== Metabolites in culture supernatants of Gardnerella vaginalis co-cultured with Lactobacillus iners versus Gardnerella vaginalis alone ==

Lactobacillus iners is a common vaginal lactobacillus that is often found in transitional or dysbiotic communities. Here it was co-cultured with Gardnerella vaginalis, a bacterium associated with bacterial vaginosis, and the spent medium was compared with that of G. vaginalis monocultures. Supernatants were analysed by untargeted reversed-phase LC-MS in positive mode, with the signal from fresh medium subtracted.

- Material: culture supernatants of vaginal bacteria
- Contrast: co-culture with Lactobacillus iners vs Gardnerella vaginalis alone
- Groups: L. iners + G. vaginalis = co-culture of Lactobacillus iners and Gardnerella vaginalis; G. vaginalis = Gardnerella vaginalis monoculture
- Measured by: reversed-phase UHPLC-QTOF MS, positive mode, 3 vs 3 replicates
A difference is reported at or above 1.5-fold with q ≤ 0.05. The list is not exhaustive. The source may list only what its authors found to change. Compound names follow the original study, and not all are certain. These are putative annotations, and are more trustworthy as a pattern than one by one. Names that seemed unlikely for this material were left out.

Of 14 compounds compared, 3 were higher and none lower in “L. iners + G. vaginalis” than in “G. vaginalis”.

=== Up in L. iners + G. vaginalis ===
Ala-Pro: 3.1×, 3/3 agree; Val-Pro: 2.5×, 3/3 agree; Gly-Pro: 2×, 3/3 agree.

The three compounds that rose are all short dipeptides with a C-terminal proline. L. iners alone produces a comparable rise, so the change follows the presence of the lactobacillus rather than an interaction between the two species.